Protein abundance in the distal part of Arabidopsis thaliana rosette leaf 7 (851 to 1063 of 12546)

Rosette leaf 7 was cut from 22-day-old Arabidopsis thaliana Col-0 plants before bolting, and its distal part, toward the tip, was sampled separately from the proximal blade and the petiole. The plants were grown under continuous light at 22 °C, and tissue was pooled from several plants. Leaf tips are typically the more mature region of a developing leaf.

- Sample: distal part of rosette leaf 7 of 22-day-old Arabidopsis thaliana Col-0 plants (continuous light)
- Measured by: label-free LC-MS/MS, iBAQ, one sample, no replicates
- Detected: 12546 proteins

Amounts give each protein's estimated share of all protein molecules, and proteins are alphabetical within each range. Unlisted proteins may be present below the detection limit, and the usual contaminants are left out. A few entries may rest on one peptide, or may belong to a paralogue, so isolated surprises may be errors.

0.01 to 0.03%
Gene name,Accession,Protein name
AAE3,Q9SMT7,Oxalate--CoA ligase
AAE7,Q8VZF1,"Acetate/butyrate--CoA ligase AAE7, peroxisomal"
ABCI6,Q9CAF5,"ABC transporter I family member 6, chloroplastic"
ACLA-3,O80526,ATP-citrate synthase alpha chain protein 3
ACO2,Q41931,1-aminocyclopropane-1-carboxylate oxidase 2
ACO4,Q06588,1-aminocyclopropane-1-carboxylate oxidase 4
ACR12,Q9LZ23,ACT domain-containing protein ACR12
ADK2,Q9LZG0,Adenosine kinase 2
ALDH3F1,Q70E96,Aldehyde dehydrogenase family 3 member F1
ALDH5F1,Q9SAK4,"Succinate-semialdehyde dehydrogenase, mitochondrial"
ALS,P17597,"Acetolactate synthase, chloroplastic"
AMY3,Q94A41,"Alpha-amylase 3, chloroplastic"
APM1,Q8VZH2,Aminopeptidase M1
ARL8A,Q8VY57,ADP-ribosylation factor-like protein 8a
At1g09620,F4I116,"Leucine--tRNA ligase, cytoplasmic"
At1g10590,AT1G10590,At1g10590/F20B24_1
At1g24360,P33207,"3-oxoacyl-[acyl-carrier-protein] reductase, chloroplastic"
At1g29470,Q6NPR7,Probable methyltransferase PMT24
At1g42960,AT1G42960,Inner membrane localized protein
At1g62020,Q94A40,Coatomer subunit alpha-1
At1g70820,AT1G70820,"phosphoglucomutase (alpha-D-glucose-1,6-bisphosphate-dependent)"
At1g72175,AT1G72175,E3 ubiquitin-protein ligase RNF170-like protein (DUF 1232)
At2g20360,Q9SK66,"NADH dehydrogenase [ubiquinone] 1 alpha subcomplex subunit 9, mitochondrial"
At2g21620,AT2G21620,(thale cress) hypothetical protein
At2g29340,F4IKM1,Tropinone reductase homolog At2g29340
At2g30620,P26569,Histone H1.2
At2g32520,AT2G32520,Alpha/beta-Hydrolases superfamily protein
At2g35410,AT2G35410,Putative chloroplast RNA binding protein
At2g42690,Q9SJI7,Phospholipase A1-IIdelta
At2g45300,P05466,"3-phosphoshikimate 1-carboxyvinyltransferase, chloroplastic"
At3g11710,Q9ZPI1,"Lysine--tRNA ligase, cytoplasmic"
AT3G52500,AT3G52500,
At3g55410,AT3G55410,"2-oxoglutarate dehydrogenase, E1 subunit-like protein"
At3g58140,Q94K73,"Phenylalanine--tRNA ligase, chloroplastic/mitochondrial"
AT3G61820,AT3G61820,
At4g00165,Q8RW93,Putative lipid-binding protein At4g00165
At4g02580,O22769,"NADH dehydrogenase [ubiquinone] flavoprotein 2, mitochondrial"
At4g09670,Q9SZ83,Uncharacterized oxidoreductase At4g09670
AT4G16450,AT4G16450,
At4g18810,AT4G18810,NAD(P)-binding Rossmann-fold superfamily protein
At4g23895,AT4G23895,AT4G23895 protein
At4g31530,AT4G31530,NAD(P)-binding domain-containing protein
At4g34450,Q0WW26,Coatomer subunit gamma
At4g38220,AT4G38220,N-acyl-aliphatic-L-amino acid amidohydrolase
AT5G03880,AT5G03880,
At5g05010,Q93Y22,Coatomer subunit delta
At5g06060,Q9LHT0,Tropinone reductase homolog At5g06060
At5g08530,Q9FNN5,"NADH dehydrogenase [ubiquinone] flavoprotein 1, mitochondrial"
At5g11420,Q9LYE7,BIIDXI-like protein At5g11420
At5g14260,AT5G14260,Uncharacterized protein At5g14260
At5g19240,Q84VZ5,Uncharacterized GPI-anchored protein At5g19240
At5g19370,Q93WI0,"Rhodanese-like/PpiC domain-containing protein 12, chloroplastic"
At5g24165,AT5G24165,(thale cress) hypothetical protein
At5g27470,Q39230,"Serine--tRNA ligase, cytoplasmic"
At5g43830,AT5G43830,DUF3700 domain-containing protein
AT5G54760,AT5G54760,
ATS1,Q43307,"Glycerol-3-phosphate acyltransferase, chloroplastic"
BCAT4,Q9LE06,Methionine aminotransferase BCAT4
BFRUCT4,Q39041,"Acid beta-fructofuranosidase 4, vacuolar"
BG2,P33157,"Glucan endo-1,3-beta-glucosidase, acidic isoform"
CBR1,Q9ZNT1,NADH--cytochrome b5 reductase 1
CBR2,P83291,NADH-cytochrome b5 reductase-like protein
CCT1,P28769,T-complex protein 1 subunit alpha
CCT2,Q940P8,T-complex protein 1 subunit beta
CCT3,Q84WV1,T-complex protein 1 subunit gamma
CCT7,Q9SF16,T-complex protein 1 subunit eta
CCT8,Q94K05,T-complex protein 1 subunit theta
CGS1,P55217,"Cystathionine gamma-synthase 1, chloroplastic"
CLC2,O04209,Clathrin light chain 2
CLPB3,Q9LF37,"Chaperone protein ClpB3, chloroplastic"
CLPP6,Q9SAA2,"ATP-dependent Clp protease proteolytic subunit 6, chloroplastic"
CLPR3,Q8L770,"ATP-dependent Clp protease proteolytic subunit-related protein 3, chloroplastic"
CLPT2,Q8GW78,"ATP-dependent Clp protease ATP-binding subunit CLPT2, chloroplastic"
COX15,Q9FKT8,Heme A synthase COX15
COX2,P93285,Cytochrome c oxidase subunit 2
CP31B,Q9FGS0,"RNA-binding protein CP31B, chloroplastic"
CRT3,O04153,Calreticulin-3
CSY4,P20115,"Citrate synthase 4, mitochondrial"
CYC1-1,Q9LK29,"Cytochrome c1 1, heme protein, mitochondrial"
CYN,O22683,Cyanate hydratase
CYP83A1,P48421,Cytochrome P450 83A1
CYS1,Q945Q1,Cysteine proteinase inhibitor 1
CYTB5-E,Q42342,Cytochrome b5 isoform E
DHS1,P29976,"Phospho-2-dehydro-3-deoxyheptonate aldolase 1, chloroplastic"
DIR20,Q9C891,Dirigent protein 20
DJ1A,Q9FPF0,Protein DJ-1 homolog A
DJ1B,Q9MAH3,Protein DJ-1 homolog B
EMB1467,Q9FGI6,"NADH dehydrogenase [ubiquinone] iron-sulfur protein 1, mitochondrial"
emb2734,AT5G19820,
FBA3,Q9ZU52,"Fructose-bisphosphate aldolase 3, chloroplastic"
FIB1,Q9FEF8,rRNA 2'-O-methyltransferase fibrillarin 1
FKBP17-2,Q9LDY5,"Peptidyl-prolyl cis-trans isomerase FKBP17-2, chloroplastic"
FKBP62,Q38931,Peptidyl-prolyl cis-trans isomerase FKBP62
FLA1,Q9FM65,Fasciclin-like arabinogalactan protein 1
FLA7,Q9SJ81,Fasciclin-like arabinogalactan protein 7
FTSZ2-2,Q9LXJ0,"Cell division protein FtsZ homolog 2-2, chloroplastic"
FUM2,Q9FI53,Fumarate hydratase 2
GAMMACA3,Q94AU7,"Gamma carbonic anhydrase 3, mitochondrial"
GAMMACAL1,Q9FMV1,"Gamma carbonic anhydrase-like 1, mitochondrial"
GATA,Q9LI77,"Glutamyl-tRNA(Gln) amidotransferase subunit A, chloroplastic/mitochondrial"
GBSS1,Q9MAQ0,"Granule-bound starch synthase 1, chloroplastic/amyloplastic"
GDPDL3,Q9SZ11,Glycerophosphodiester phosphodiesterase GDPDL3
GGH2,O65355,Gamma-glutamyl hydrolase 2
GLX2-2,O24496,Hydroxyacylglutathione hydrolase cytoplasmic
GPX2,O04922,Probable glutathione peroxidase 2
GRF3,P42644,14-3-3-like protein GF14 psi
GRF7,Q96300,14-3-3-like protein GF14 nu
GRF9,Q96299,14-3-3-like protein GF14 mu
GRXS14,Q84Y95,"Monothiol glutaredoxin-S14, chloroplastic"
GRXS16,Q8H7F6,"Bifunctional monothiol glutaredoxin-S16, chloroplastic"
GSH2,P46416,"Glutathione synthetase, chloroplastic"
HCF101,Q6STH5,"Fe-S cluster assembly factor HCF101, chloroplastic"
HOL1,Q0WP12,Thiocyanate methyltransferase 1
HP30-1,Q9SCK3,Chloroplastic import inner membrane translocase subunit HP30-1
HP30-2,Q9FLT9,Chloroplastic import inner membrane translocase subunit HP30-2
IBI1,Q9M084,"Aspartate--tRNA ligase 2, cytoplasmic"
IGMT4,Q9LPU8,Indole glucosinolate O-methyltransferase 4
ISPH,Q94B35,"4-hydroxy-3-methylbut-2-enyl diphosphate reductase, chloroplastic"
KAB1,O23016,Probable voltage-gated potassium channel subunit beta
LAP2,Q944P7,"Leucine aminopeptidase 2, chloroplastic"
LHCB4.3,Q9S7W1,"Chlorophyll a-b binding protein CP29.3, chloroplastic"
LIP2,Q9SXP7,"Octanoyltransferase LIP2, mitochondrial"
LPA3,Q8H0W0,Protein LPA3
LQY1,Q8GSJ6,"Protein disulfide-isomerase LQY1, chloroplastic"
MAM1,Q9FG67,"Methylthioalkylmalate synthase 1, chloroplastic"
MDAR2,Q93WJ8,Monodehydroascorbate reductase 2
MFP1,Q9LW85,MAR-binding filament-like protein 1
MOD1,Q9SLA8,"Enoyl-[acyl-carrier-protein] reductase [NADH], chloroplastic"
NCL,Q8L636,Sodium/calcium exchanger NCL
ndhH,P56753,"NAD(P)H-quinone oxidoreductase subunit H, chloroplastic"
ndhI,P56755,"NAD(P)H-quinone oxidoreductase subunit I, chloroplastic"
ndhO,Q9S829,"NAD(P)H-quinone oxidoreductase subunit O, chloroplastic"
ndhU,Q84VQ4,"NAD(P)H-quinone oxidoreductase subunit U, chloroplastic"
NIT3,P46010,Nitrilase 3
NMT1,Q9FR44,Phosphoethanolamine N-methyltransferase 1
NMT2,Q944H0,Phosphoethanolamine N-methyltransferase 2
OASC,Q43725,"Cysteine synthase, mitochondrial"
OEP163,O48528,"Outer envelope pore protein 16-3, chloroplastic/mitochondrial"
OSCA3.1,Q9C8G5,Hyperosmolality-gated Ca2+ permeable channel 3.1
PAA2,O81147,Proteasome subunit alpha type-6-B
PAB4,O22173,Polyadenylate-binding protein 4
PAC1,O81148,Proteasome subunit alpha type-4-A
PBB1,O23710,Proteasome subunit beta type-7-A
PBC1,Q9XI05,Proteasome subunit beta type-3-A
PCNA,Q9M7Q7,Proliferating cellular nuclear antigen 1
PCS1,Q9S7Z3,Glutathione gamma-glutamylcysteinyltransferase 1
PDF2.3,Q9ZUL7,Defensin-like protein 1
PDIL1-4,Q9FF55,Protein disulfide isomerase-like 1-4
PGDH1,O49485,"D-3-phosphoglycerate dehydrogenase 1, chloroplastic"
PGIC,P34795,"Glucose-6-phosphate isomerase, cytosolic"
PGIP2,Q9M5J8,Polygalacturonase inhibitor 2
PGRL1A,Q8H112,"PGR5-like protein 1A, chloroplastic"
PIP2-4,Q9FF53,Probable aquaporin PIP2-4
PKP2,Q9FLW9,Plastidial pyruvate kinase 2
PMDH1,O82399,"Malate dehydrogenase 1, peroxisomal"
PNSL1,O80634,"Photosynthetic NDH subunit of lumenal location 1, chloroplastic"
PP2A4,P48578,Serine/threonine-protein phosphatase PP2A-4 catalytic subunit
PSAE2,Q9S714,"Photosystem I reaction center subunit IV B, chloroplastic"
QCR9,Q9LXJ2,"Cytochrome b-c1 complex subunit 9, mitochondrial"
RABC1,O23657,Ras-related protein RABC1
RER4,Q94CJ5,"Protein RETICULATA-RELATED 4, chloroplastic"
RH3,Q8L7S8,"DEAD-box ATP-dependent RNA helicase 3, chloroplastic"
RHM2,Q9LPG6,"Trifunctional UDP-glucose 4,6-dehydratase/UDP-4-keto-6-deoxy-D-glucose 3,5-epimerase/UDP-4-keto-L-rhamnose-reductase RHM2"
RICE1,Q9SF21,Protein RISC-INTERACTING CLEARING 3'-5' EXORIBONUCLEASE 1
RPL13AB,Q9LRX8,Large ribosomal subunit protein uL13y
rpl20,P56794,Large ribosomal subunit protein bL20c
RPL29,Q9FJP3,Large ribosomal subunit protein uL29c
RPL32B,Q9FHG2,Large ribosomal subunit protein eL32y
RPL34A,Q42351,Large ribosomal subunit protein eL34z
RPL34B,Q9FE65,Large ribosomal subunit protein eL34y
RPL36A,O80929,Large ribosomal subunit protein eL36z
RPL7C,P60039,Large ribosomal subunit protein uL30x
RPN6,Q9LP45,26S proteasome non-ATPase regulatory subunit 11 homolog
RPS10B,Q9FFS8,Small ribosomal subunit protein eS10y
RPS12A,Q9S9P1,Small ribosomal subunit protein eS12z
RPS12C,Q9SKZ3,Small ribosomal subunit protein eS12y
rps18,P56807,Small ribosomal subunit protein bS18c
RPS25E,Q9T029,Small ribosomal subunit protein eS25w
RPS3A,Q9SIP7,Small ribosomal subunit protein uS3z
RPT3,Q9SEI4,26S proteasome regulatory subunit 6B homolog
RTNLB3,Q9SH59,Reticulon-like protein B3
SBT1.7,O65351,Subtilisin-like protease SBT1.7
SECA1,Q9SYI0,"Protein translocase subunit SECA1, chloroplastic"
SGT1B,Q9SUT5,Protein SGT1 homolog B
SKU5,Q9SU40,Monocopper oxidase-like protein SKU5
SMT2,Q39227,24-methylenesterol C-methyltransferase 2
SOT18,Q9C9C9,Cytosolic sulfotransferase 18
SS1,Q9FNF2,"Starch synthase 1, chloroplastic/amyloplastic"
SSU1,Q9ZW85,3-isopropylmalate dehydratase small subunit 1
STR11,Q0WWT7,"Rhodanese-like domain-containing protein 11, chloroplastic"
SYT1,Q9SKR2,Synaptotagmin-1
THIC,O82392,"Phosphomethylpyrimidine synthase, chloroplastic"
TIC22,Q9SZB2,"Protein TIC 22, chloroplastic"
TIF3B1,Q9C5Z1,Eukaryotic translation initiation factor 3 subunit B
TIF3K1,Q9SZA3,Eukaryotic translation initiation factor 3 subunit K
TOC33,O23680,"Translocase of chloroplast 33, chloroplastic"
TPP2,F4JVN6,Tripeptidyl-peptidase 2
TSA1,Q42529,"Tryptophan synthase alpha chain, chloroplastic"
TSB2,P25269,"Tryptophan synthase beta chain 2, chloroplastic"
TSN1,Q8VZG7,Ribonuclease TUDOR 1
TUBB5,P29513,Tubulin beta-5 chain
UBC36,Q9FZ48,Ubiquitin-conjugating enzyme E2 36
UCRQ-2,Q9FLB7,"Cytochrome b-c1 complex subunit 8-2, mitochondrial"
UCRY,Q94K78,"Cytochrome b-c1 complex subunit 10, mitochondrial"
UEV1C,Q9SJ44,Ubiquitin-conjugating enzyme E2 variant 1C
UGP2,Q9M9P3,UTP--glucose-1-phosphate uridylyltransferase 2
UGT74B1,O48676,UDP-glycosyltransferase 74B1
UGT88A1,Q9LK73,UDP-glycosyltransferase 88A1
UMK3,O04905,UMP-CMP kinase 3
UPP,Q9M336,"Uracil phosphoribosyltransferase, chloroplastic"
UXS3,Q9FIE8,UDP-glucuronic acid decarboxylase 3
VDE1,Q39249,"Violaxanthin de-epoxidase, chloroplastic"
VHA-F,Q9ZQX4,V-type proton ATPase subunit F